**Polar metabolites detected in human U2OS osteosarcoma cells**

Human U2OS osteosarcoma cells were transfected with a control siRNA or with siRNAs against p53 or LAMP2A for 48 hours, and the list pools all these conditions. LAMP2A is the lysosomal receptor for chaperone-mediated autophagy, a selective pathway that delivers individual cytosolic proteins into lysosomes for degradation. Metabolites were extracted in cold acidified acetonitrile–methanol–water and measured by hydrophilic-interaction LC with a triple quadrupole instrument in multiple reaction monitoring mode. This method detects a preselected panel of known compounds and does not survey the cell broadly.

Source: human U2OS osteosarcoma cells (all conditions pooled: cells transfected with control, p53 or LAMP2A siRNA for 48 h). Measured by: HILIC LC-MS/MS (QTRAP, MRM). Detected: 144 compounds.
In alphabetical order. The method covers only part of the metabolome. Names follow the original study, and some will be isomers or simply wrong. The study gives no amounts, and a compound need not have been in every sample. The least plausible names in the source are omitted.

• 1-Methylnicotinamide
• 2-Aminoadipic acid
• 2-Hydroxybutyric acid
• 2-Oxoglutaric acid
• 3-Hydroxybutyric acid
• 3-Methyl-2-oxobutanoic acid
• 3-Phosphoglyceric acid
• 4-Hydroxyproline
• 5'-Methylthioadenosine
• 5-Methyltetrahydrofolic acid
• 6-Phosphogluconic acid
• Acetyl-CoA
• Adenosine
• ADMA
• ADP
• Alanine
• AMP
• Arginine
• Argininosuccinic acid
• Asparagine
• Aspartic acid
• ATP
• Betaine
• cAMP
• CAR 2:0
• CAR 4:0
• Carbamoylaspartic acid
• Carnitine
• CDP
• CDP-choline
• CDP-ethanolamine
• Choline
• cis-Aconitic acid
• Citric acid
• CMP
• Creatine
• Creatinine
• CTP
• Cystathionine
• Cysteine
• Cystine
• Cytidine
• dAMP
• dCTP
• Dihydroxyacetone phosphate
• Dimethylglycine
• dTDP
• dTMP
• dTTP
• dUMP
• FMN
• Folic acid
• Fructose 1,6-bisphosphate
• Fructose 6-phosphate
• Fumaric acid
• GDP
• GDP-mannose
• Glucose 1-phosphate
• Glucose 6-phosphate
• Glutamic acid
• Glutamine
• Glutathione
• Glutathione disulfide
• Glyceraldehyde 3-phosphate
• Glycerol 3-phosphate
• Glycerophosphocholine
• Glycine
• GMP
• GTP
• Guanidoacetic acid
• Guanine
• Histidine
• Hypoxanthine
• IMP
• Inosine
• Isocitric acid
• Isoleucine
• Ketoleucine
• Kynurenine
• Lactic acid
• Leucine
• LPC 16:0
• LPC 18:0
• Lysine
• Malic acid
• Methionine
• Methionine sulfoxide
• myo-Inositol
• Myristic acid
• N-Acetylalanine
• N-Acetylaspartic acid
• N-Acetylneuraminic acid
• N-Acetylputrescine
• N6,N6,N6-Trimethyllysine
• N6-Acetyllysine
• NAD+
• NADH
• NADP+
• NADPH
• Nicotinamide
• Ornithine
• Palmitic acid
• Pantothenic acid
• Phenylalanine
• Phosphocholine
• Phosphocreatine
• Phosphoenolpyruvic acid
• Phosphoethanolamine
• Phosphoserine
• Proline
• Pyridoxal
• Pyridoxine
• Pyroglutamic acid
• Pyruvic acid
• Riboflavin
• Ribose
• Ribose 5-phosphate
• S-Adenosylhomocysteine
• S-Adenosylmethionine
• Sarcosine
• SDMA
• Sedoheptulose 7-phosphate
• Serine
• Spermidine
• Succinic acid
• Taurine
• Thiamine
• Thiamine monophosphate
• Thiamine pyrophosphate
• Threonine
• Thymidine
• Tryptophan
• Tyrosine
• UDP
• UDP-glucose
• UDP-glucuronic acid
• UDP-N-acetylglucosamine
• UMP
• Uracil
• Urea
• Uridine
• UTP
• Valine
• Xanthine

The detected compounds cover central carbon metabolism end to end: glycolytic and pentose phosphate intermediates, TCA cycle acids including citrate, isocitrate and 2-oxoglutarate, nucleotides and nucleotide sugars, and redox cofactors such as NAD+, NADH, NADP+ and NADPH. Because the panel was chosen in advance, a compound that is not detected may simply not have been targeted. Vitamins such as folic acid, pyridoxine, riboflavin and thiamine are also culture medium ingredients, so their presence partly reflects uptake from the medium.